== Lipophilic metabolites in fruits of Panax ginseng cultivar Cheongsun ==

Fruits were harvested in July from four-year-old greenhouse-grown Panax ginseng plants of the red-fruited cultivar Cheongsun, ground under liquid nitrogen and extracted for lipid-soluble compounds. The extract was derivatized with trimethylsilyl groups and analysed by gas chromatography-time of flight mass spectrometry, with compounds identified against spectral libraries and standards. Ginseng roots are a long-used medicinal material, and the fruits have been studied much less.

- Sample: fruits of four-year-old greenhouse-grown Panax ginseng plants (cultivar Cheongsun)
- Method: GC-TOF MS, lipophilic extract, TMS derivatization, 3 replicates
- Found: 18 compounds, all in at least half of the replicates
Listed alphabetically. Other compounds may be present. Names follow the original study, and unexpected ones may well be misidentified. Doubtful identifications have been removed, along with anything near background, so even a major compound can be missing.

- alpha-Amyrin
- alpha-Tocopherol
- alpha-Tocotrienol
- beta-Amyrin
- beta-Sitosterol
- beta-Tocopherol
- Campesterol
- delta-Tocopherol
- Docosanol
- Eicosanol
- gamma-Tocopherol
- Heneicosanol
- Heptacosanol
- Hexacosanol
- Octacosanol
- Stigmasterol
- Tetracosanol
- Triacontanol

The detected compounds fall into four lipid classes: plant sterols (beta-sitosterol, stigmasterol, campesterol), the triterpene alcohols alpha- and beta-amyrin, vitamin E forms (four tocopherols and alpha-tocotrienol), and very-long-chain primary fatty alcohols from C20 to C30, the mixture known as policosanols. Both odd-chain and even-chain alcohols are included.